alpha-Dimorphecolic acid

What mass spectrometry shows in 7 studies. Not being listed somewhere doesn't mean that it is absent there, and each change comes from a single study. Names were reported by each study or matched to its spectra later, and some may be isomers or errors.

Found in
- mycelium (Acrophialophora levis)  1 study
- whole plant (Arabidopsis thaliana)  1 study
- leaf (Bougainvillea spectabilis)  1 study
- leaf (Camellia sinensis)  1 study
- pistil (Clematis)  1 study
- liver (Mus musculus)  1 study
- cane (Vitis vinifera)  1 study